## Intestinal-content metabolites in male large yellow croaker (Larimichthys crocea) with high versus low muscle elasticity, HILIC negative mode

Seven-month-old farmed large yellow croaker from one batch, raised in the same sea area on the same feed, were sorted by the elasticity of their dorsal muscle, measured by compression in a texture analyser. Sex was determined with a genetic marker. Intestinal contents from males with high elasticity were compared with those from males with low elasticity, to look for gut metabolites linked to flesh texture.

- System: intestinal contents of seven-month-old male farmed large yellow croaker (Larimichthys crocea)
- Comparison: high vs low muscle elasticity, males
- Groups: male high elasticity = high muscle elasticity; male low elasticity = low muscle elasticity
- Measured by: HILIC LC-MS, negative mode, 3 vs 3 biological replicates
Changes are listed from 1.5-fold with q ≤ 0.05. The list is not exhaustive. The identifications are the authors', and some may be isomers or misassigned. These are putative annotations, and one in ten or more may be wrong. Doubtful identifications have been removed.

Of 163 compounds tested, 1 was higher and 3 lower in “male high elasticity” than in “male low elasticity”.

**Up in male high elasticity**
- Phe-Phe; 11-fold, 3/3 agree

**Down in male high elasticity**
- dTMP; 27-fold, 3/3 agree
- dCMP; 23-fold, 3/3 agree
- Glycerophosphoric acid; 21-fold, 3/3 agree

The deoxynucleotide monophosphates dTMP and dCMP, and glycerophosphoric acid, are much lower in high-elasticity males, and the dipeptide Phe-Phe is higher. The groups were defined by a trait measured after the fact, not by an intervention, so these are associations, and gut contents can vary considerably between individual fish.